**CAR 5:1**

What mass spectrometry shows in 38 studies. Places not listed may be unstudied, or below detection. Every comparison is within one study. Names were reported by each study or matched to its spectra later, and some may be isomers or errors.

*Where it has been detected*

  blood plasma (Homo sapiens)	6 studies
  blood serum (Homo sapiens)	5 studies
  urine (Homo sapiens)	4 studies
  heart (Mus musculus)	2 studies
  blood plasma (Rattus norvegicus)	2 studies
  blood plasma (Bos taurus)	1 study
  young adult (Caenorhabditis elegans)	1 study
  antler tip mesenchyme (Cervus nippon)	1 study
  HEK293 cells (Homo sapiens)	1 study
  liver (Homo sapiens)	1 study
  seminal plasma (Homo sapiens)	1 study
  feces (Homo sapiens)	1 study
  786-O xenograft tumor (Homo sapiens with Mus musculus)	1 study
  dried blood spot (Homo sapiens)	1 study
  pancreatic islets (Homo sapiens)	1 study
  skeletal muscle (Homo sapiens)	1 study
  colorectum (Homo sapiens)	1 study
  anterior insular cortex (Macaca fascicularis)	1 study
  parietal cortex (Macaca fascicularis)	1 study
  primary visual cortex (Macaca fascicularis)	1 study
  colon (Macaca fascicularis)	1 study
  brown adipocytes (Mus musculus)	1 study
  blood serum (Mus musculus)	1 study
  blood plasma (Mus musculus)	1 study
  stomach (Mus musculus)	1 study
  heart left ventricle (Mus musculus)	1 study
  blood serum (Ovis aries)	1 study
  liver (Rattus norvegicus)	1 study

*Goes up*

  blood serum of adults | end-stage renal disease vs healthy | 9.3-fold (n=68)
  heart tissue of mice | 4-week swimming exercise vs sedentary | 3.4-fold (n=5)

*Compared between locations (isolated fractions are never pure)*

  cerebral cortex of adult crab-eating macaques | anterior insular cortex vs parietal cortex | 1.6-fold lower (n=5)